## Aconitic acid

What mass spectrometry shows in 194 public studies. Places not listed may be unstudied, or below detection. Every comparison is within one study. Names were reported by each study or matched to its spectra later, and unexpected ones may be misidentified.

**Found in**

  blood plasma (Homo sapiens) | 18 studies
  blood serum (Mus musculus) | 12 studies
  blood serum (Homo sapiens) | 11 studies
  feces (Mus musculus) | 7 studies
  feces (Homo sapiens) | 6 studies
  urine (Homo sapiens) | 5 studies
  blood plasma (Mus musculus) | 5 studies
  liver (Mus musculus) | 5 studies
  brain (Mus musculus) | 4 studies
  blood serum (Rattus norvegicus) | 4 studies
  heart (Mus musculus) | 3 studies
  milk (Bos taurus) | 2 studies
  head (Drosophila melanogaster) | 2 studies
  breast milk (Homo sapiens) | 2 studies
  MDA-MB-231 cells (Homo sapiens) | 2 studies
  cultured cells (Microcystis aeruginosa) | 2 studies
  bone marrow-derived dendritic cells (Mus musculus) | 2 studies
  gastrocnemius muscle (Mus musculus) | 2 studies
  bone marrow-derived macrophages (Mus musculus) | 2 studies
  urine (Mus musculus) | 2 studies
  grain (Oryza sativa) | 2 studies
  leaf (Agave americana) | 1 study
  leaf (Amaranthus caudatus) | 1 study
  seed (Amaranthus caudatus) | 1 study
  leaf (Amaranthus cruentus) | 1 study
  seed (Amaranthus cruentus) | 1 study
  leaf (Amaranthus hypochondriacus) | 1 study
  seed (Amaranthus hypochondriacus) | 1 study
  adult female (Anopheles gambiae) | 1 study
  embryo (Anopheles gambiae) | 1 study
  hindgut (Apis mellifera) | 1 study
  abdomen (Apis mellifera) | 1 study
  leaf (Arabidopsis thaliana) | 1 study
  polyp (Aurelia coerulea) | 1 study
  polyp (Aurelia coerulea with Bacillus paramycoides) | 1 study
  taproot (Beta vulgaris) | 1 study
  blood serum (Bos taurus) | 1 study
  rumen fluid (Bos taurus) | 1 study
  mammary gland (Bos taurus) | 1 study
  cultured cells (Candida albicans) | 1 study
  inflorescence (Cannabis sativa) | 1 study
  skeletal muscle (Capra hircus) | 1 study
  leaf (Chimonobambusa quadrangularis) | 1 study
  mycelium (Diaporthe nobilis with Bacillus velezensis) | 1 study
  whole body (Drosophila melanogaster) | 1 study
  cultured cells (Escherichia coli) | 1 study
  feces (Felis catus) | 1 study
  root (Fragaria x ananassa) | 1 study
  mycelium (Fusarium oxysporum) | 1 study
  intestinal contents (Gallus gallus) | 1 study
  cecal contents (Gallus gallus) | 1 study
  hemolymph (Glossina morsitans morsitans) | 1 study
  leaf (Glycine max) | 1 study
  seed (Glycine max) | 1 study
  stem (Glycine max) | 1 study
  cultured cells (Hannaella zeae) | 1 study
  HEK293 cells (Homo sapiens) | 1 study
  liver (Homo sapiens) | 1 study
  colostrum (Homo sapiens) | 1 study
  dried blood spot (Homo sapiens) | 1 study
  monocytes (Homo sapiens) | 1 study
  skin fibroblasts (Homo sapiens) | 1 study
  A2780/DDP cells (Homo sapiens) | 1 study
  iPSC-derived neurons (Homo sapiens) | 1 study
  bronchial epithelial lining fluid (Homo sapiens) | 1 study
  nasal lavage fluid (Homo sapiens) | 1 study
  sputum (Homo sapiens) | 1 study
  Ramos cells (Homo sapiens) | 1 study
  B cells (Homo sapiens) | 1 study
  B cells (Homo sapiens with Human gammaherpesvirus 4) | 1 study
  PC-3M cells (Homo sapiens) | 1 study
  U2OS cells (Homo sapiens) | 1 study
  skin (Homo sapiens) | 1 study
  patient-derived xenograft tumor (Homo sapiens with Mus musculus) | 1 study
  breast tumor (Homo sapiens) | 1 study
  meconium (Homo sapiens) | 1 study
  leukocytes (Homo sapiens) | 1 study
  SCC13 cells (Homo sapiens) | 1 study
  MCF-7 cells (Homo sapiens) | 1 study
  glioblastoma xenograft (Homo sapiens with Mus musculus) | 1 study
  nasal mucus (Homo sapiens) | 1 study
  pancreas (Homo sapiens) | 1 study
  Panc 10.05 cells (Homo sapiens) | 1 study
  grain (Hordeum vulgare) | 1 study
  ISE6 cells (Ixodes scapularis) | 1 study
  ISE6 cells (Ixodes scapularis with Anaplasma phagocytophilum) | 1 study
  ISE6 cells (Ixodes scapularis with Borrelia burgdorferi) | 1 study
  ISE6 cells (Ixodes scapularis with Rickettsia buchneri) | 1 study
  cultured cells (Klebsiella pneumoniae) | 1 study
  root (Medicago sativa) | 1 study
  colon contents (Mus musculus) | 1 study
  heart left ventricle (Mus musculus) | 1 study
  hippocampus (Mus musculus) | 1 study
  RAW264.7 cells (Mus musculus) | 1 study
  frontal lobe (Mus musculus) | 1 study
  colon (Mus musculus) | 1 study
  MSIE cells (Mus musculus) | 1 study
  cecal contents (Mus musculus) | 1 study
  intestinal contents (Mus musculus) | 1 study
  colorectal tumor (Mus musculus) | 1 study
  lung (Mus musculus) | 1 study
  liver tumor (Mus musculus) | 1 study
  brown adipocytes (Mus musculus) | 1 study
  lens (Mus musculus) | 1 study
  epididymal white adipose tissue (Mus musculus) | 1 study
  skeletal muscle (Mus musculus) | 1 study
  visceral white adipose tissue (Mus musculus) | 1 study
  embryonic stem cells (Mus musculus) | 1 study
  prostate (Mus musculus) | 1 study
  placenta (Mus musculus) | 1 study
  fetal serum (Mus musculus) | 1 study
  cerebral cortex (Mus musculus) | 1 study
  quadriceps muscle (Mus musculus) | 1 study
  embryonic fibroblasts (Mus musculus) | 1 study
  macrophages (Mus musculus) | 1 study
  striatum (Mus musculus) | 1 study
  leaf (Osmanthus fragrans) | 1 study
  colonic contents (Ovis aries) | 1 study
  blood serum (Ovis aries) | 1 study
  leaf (Pisum sativum) | 1 study
  root (Populus x canescens) | 1 study
  root (Populus x canescens with Paxillus involutus) | 1 study
  cultured cells (Prochlorococcus marinus) | 1 study
  esophagus (Rattus norvegicus) | 1 study
  blood plasma (Rattus norvegicus) | 1 study
  urine (Rattus norvegicus) | 1 study
  NRK-49F cells (Rattus norvegicus) | 1 study
  feces (Rhinolophus ferrumequinum) | 1 study
  callus (Rhododendron bailiense) | 1 study
  cultured cells (Salmonella enterica) | 1 study
  fruit (Solanum lycopersicum) | 1 study
  ovary (Solanum lycopersicum) | 1 study
  tuber (Solanum tuberosum) | 1 study
  cultured cells (Staphylococcus aureus) | 1 study
  embryo (Strongylocentrotus purpuratus) | 1 study
  heart (Sus scrofa) | 1 study
  blood serum (Sus scrofa) | 1 study
  biceps femoris muscle (Sus scrofa) | 1 study
  endometrium (Sus scrofa) | 1 study
  ileal contents (Sus scrofa) | 1 study
  longissimus dorsi muscle (Sus scrofa) | 1 study
  cultured cells (Synechococcus sp.) | 1 study
  grassland soil (microbial community) | 1 study
  supragingival dental plaque (microbial community with Homo sapiens) | 1 study
  rhizosphere soil (microbial community with Glycine max) | 1 study

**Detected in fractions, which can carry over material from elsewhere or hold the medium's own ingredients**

  cultured cells, culture medium (Acinetobacter lwoffii) | 1 study
  leaf surface, surface wash (Arabidopsis thaliana) | 1 study
  blood plasma, extracellular vesicles (Homo sapiens) | 1 study
  Ect1/E6E7 cells, culture medium (Homo sapiens with Acinetobacter lwoffii) | 1 study
  leaf, apoplast (Hordeum vulgare) | 1 study
  leaf, apoplast (Hordeum vulgare with Xanthomonas translucens) | 1 study
  cultured cells, culture medium (Lacticaseibacillus rhamnosus) | 1 study
  cultured cells, culture medium (Morganella morganii) | 1 study
  MSIE cells, culture medium (Mus musculus) | 1 study
  cultured cells, culture medium (Myxococcus xanthus) | 1 study
  cultured cells, culture medium (Proteus mirabilis) | 1 study
  cultured cells, culture medium (Providencia stuartii) | 1 study
  cultured cells, culture medium (Saccharomyces cerevisiae) | 1 study
  cultured cells, culture medium (Staphylococcus aureus) | 1 study

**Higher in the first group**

  cisplatin (10 µM, 24 h) vs control [cisplatin-resistant human A2780/DDP ovarian cancer cells]: 1.5x (n=3)
  transplant recipients at acute GvHD onset vs healthy sibling donors [EDTA blood plasma of adults]: 2.2x (n=12)
  high-fat diet vs standard diet, wild type [blood serum of adult male C57BL/6J mice]: 2.4x (n=4)
  high-fat diet vs standard diet, NQO1 transgenic [blood serum of adult male C57BL/6J mice]: 2.4x (n=5)
  DSS-induced colitis vs healthy control [colon tissue of male C57BL/6 mice]: 2.8x (n=6)
  Sphingomonas paucimobilis-conditioned vs uninoculated LB medium [LB broth culture supernatant for Sphingomonas paucimobilis]: 12x (n=3)
  co-culture with A. lwoffii vs cells alone (18 h) [culture medium of human ECT1/E6E7 cervical epithelial cells co-cultured with Acinetobacter lwoffii vs culture medium of human ECT1/E6E7 cervical epithelial cells]: 26x (n=6)
  infants vs their mothers, 3 months postpartum [stool of human infants vs stool of postpartum mothers]: 4.8x (n=41)
  antibiotic treatment vs untreated [feces of female C57BL/6J mice]: 2.1x (n=8)
  black rice varieties vs brown rice varieties [mature unmilled grains of Asian rice (Oryza sativa) varieties]: 1.8x (n=4)
  cardiomyocyte-specific Zeb1 knockout vs Zeb1 fl/fl littermates [hearts of mice]: 7.4x (n=6)
  cultivar Hopi Red Dye vs Golden Giant [leaves of 2-month-old greenhouse-grown Amaranthus cruentus plants]: 1.9x (n=3)
  night (3 am) vs day (3 pm) harvest [fully expanded leaves of 2-year-old Agave americana var. marginata plants]: 1.6x (n=3)
  X. translucens pv. undulosa vs water infiltration, 24 h [mesophyll apoplastic fluid from leaves of barley (Hordeum vulgare cv. Morex)]: 1.9x (n=4)
  X. translucens pv. translucens vs water infiltration, 24 h [mesophyll apoplastic fluid from leaves of barley (Hordeum vulgare cv. Morex)]: 2.2x (n=4)
  postnatal day 3 vs embryonic day 18 [lenses of wild-type C57BL/6J mice]: 1.9x (n=4)
  PDAC tumor vs non-tumor pancreatic tissue [pancreatic tissue from patients with pancreatic ductal adenocarcinoma]: 1.6x (n=33)
  high-protein low-oil substitution line vs Suinong14 [roots of Glycine max plants at 85 days]: 1.6x (n=6)
  1 d rewatering after drought vs drought, cultivar Ganon 3 [roots of alfalfa (Medicago sativa) seedlings]: 7.8x (n=6)
  5 d rewatering after drought vs drought, cultivar Ganon 3 [roots of alfalfa (Medicago sativa) seedlings]: 8.9x (n=6)
  1 d rewatering after drought vs drought, cultivar WL168 [roots of alfalfa (Medicago sativa) seedlings]: 3.2x (n=6)
  5 d rewatering after drought vs drought, cultivar WL168 [roots of alfalfa (Medicago sativa) seedlings]: 4.3x (n=6)
  drought-resistant WL168 vs drought-sensitive Ganon 3, both after 7 d drought [roots of alfalfa (Medicago sativa) seedlings]: 2.6x (n=6)
  high-fat diet vs standard diet, wild type [skeletal muscle of adult male C57BL/6J mice]: 1.7x (n=5)
  after 45-min intense exercise vs before [urine of male wildland firefighters]: 1.9x (n=11)

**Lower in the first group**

  podophyllotoxin (20 mg/kg/day) vs control [serum of Sprague-Dawley rats]: 1.8x (n=7)
  light (14 h light/10 h dark, 40 days) vs continuous darkness [seedling-derived callus of Rhododendron bailiense]: 4.4x (n=6)
  atg1Δ vs ATG1-complemented, 48 h after inoculation [Candida albicans cells grown in YPD batch culture]: 1100x (n=3)
  atg1Δ vs ATG1-complemented, 72 h after inoculation [Candida albicans cells grown in YPD batch culture]: 3500x (n=3)
  co-culture with ECT1/E6E7 cells vs A. lwoffii alone (18 h) [culture medium of human ECT1/E6E7 cervical epithelial cells co-cultured with Acinetobacter lwoffii vs culture medium of Acinetobacter lwoffii]: 2.2x (n=6)
  maternal AgTL2 knockdown vs dsGFP control, embryos at 36-38 h after laying [embryos laid by blood-fed Anopheles gambiae females]: 2.3x (n=3)
  sulfasalazine 500 mg/kg vs vehicle, both with 3% DSS colitis [feces of male BALB/c mice]: 5.6x (n=8)
  multiplex Hd2/Hd4/Hd5/GS3/GN1a/Sd1 mutant vs wild type [dehusked grain of Hassawi red rice (Oryza sativa)]: 2.3x (n=3)
  high-fat diet vs standard diet, wild type [liver of adult male C57BL/6J mice]: 2.3x (n=5)
  pollinated vs unpollinated, 4 days after anthesis, wild type [ovaries of Solanum lycopersicum cv. Micro-Tom plants]: 1.8x (n=6)
  procera mutant vs wild type, unpollinated, 2 days after anthesis [ovaries of Solanum lycopersicum cv. Micro-Tom plants]: 1.5x (n=6)
  Hi-MYC vs wild type, both on control diet [dorsolateral prostate lobes of 24-week-old FVB mice]: 1.7x (n=6)
  oligomycin (1 µM overnight) vs untreated, BCR knockout [human Ramos Burkitt lymphoma cells]: 2.2x (n=4)
  7 d drought vs well watered, cultivar Ganon 3 [roots of alfalfa (Medicago sativa) seedlings]: 8.1x (n=6)
  7 d drought vs well watered, cultivar WL168 [roots of alfalfa (Medicago sativa) seedlings]: 2.2x (n=6)